## Metabolite changes in soybean tempe after 30 minutes of sonicating the beans at 20 °C

Soybeans (Glycine max) were sonicated for 30 minutes at 20 °C before soaking and then cooked, dehulled and fermented into tempe with a Rhizopus starter. The comparison is with tempe made from beans that were not sonicated. Ultrasound pretreatment is being explored as a way to alter the nutritional composition of fermented soy foods, and polar metabolites were profiled by gas chromatography-mass spectrometry.

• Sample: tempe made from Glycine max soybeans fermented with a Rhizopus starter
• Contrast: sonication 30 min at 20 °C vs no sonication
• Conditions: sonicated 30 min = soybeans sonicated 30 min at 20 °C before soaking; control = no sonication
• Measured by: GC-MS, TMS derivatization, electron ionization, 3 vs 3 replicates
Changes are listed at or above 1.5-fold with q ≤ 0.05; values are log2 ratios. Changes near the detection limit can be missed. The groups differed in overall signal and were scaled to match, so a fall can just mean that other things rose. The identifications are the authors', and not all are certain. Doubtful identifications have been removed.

Of 96 compounds tested, 21 were higher and 8 lower in “sonicated 30 min” than in “control”.

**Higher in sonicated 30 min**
Aspartic acid: +3.7, 3/3 agree, q=5e-05; Lactic acid: +3.2, 3/3 agree, q=3e-05; Phenyllactic acid: +1.7, 3/3 agree, q=0.0007; Urea: +1.4, 3/3 agree, q=0.0007; Mannitol: +1.4, 3/3 agree, q=0.0007; Adenine: +1.4, 3/3 agree, q=0.0007; Malonic acid: +1.1, 3/3 agree, q=0.002; Isoleucine: +1.1, 3/3 agree, q=0.001; Maltose: +1.0, 3/3 agree, q=0.003.
Leucine: +1.0, 3/3 agree, q=0.002; Tryptophan: +0.9, 3/3 agree, q=0.004; Succinic acid: +0.9, 3/3 agree, q=0.0002; 2-Aminobutyric acid: +0.9, 3/3 agree, q=0.02; Xanthosine: +0.9, 3/3 agree, q=0.001; Methionine: +0.9, 3/3 agree, q=0.003; Xanthine: +0.9, 3/3 agree, q=0.005; Valine: +0.9, 3/3 agree, q=0.001; Threitol: +0.8, 3/3 agree, q=0.0004.
Phenylalanine: +0.8, 3/3 agree, q=0.002; Glycerol: +0.7, 3/3 agree, q=0.0003; Ribose: +0.7, 3/3 agree, q=0.002.

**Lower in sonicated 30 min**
Sucrose: -3.9, 3/3 agree, q=2e-05; Glucose: -2.8, 3/3 agree, q=2e-05; Homogentisic acid: -1.8, 3/3 agree, q=0.0003; Oxaloacetic acid or Pyruvic acid: -1.4, 3/3 agree, q=3e-05; GABA: -1.1, 3/3 agree, q=0.0004; Ribulose 5-phosphate or Xylulose 5-phosphate: -1.0, 3/3 agree, q=0.0004; Glucuronic acid: -0.8, 3/3 agree, q=5e-05; Fructose 6-phosphate: -0.8, 3/3 agree, q=0.001.

Sucrose and glucose fall sharply, sucrose most of all, while lactic acid, phenyllactic acid and aspartic acid rise strongly, pointing to more advanced fermentation of the beans. The branched-chain amino acids, phenylalanine, tryptophan and methionine are roughly twofold higher, consistent with greater protein breakdown.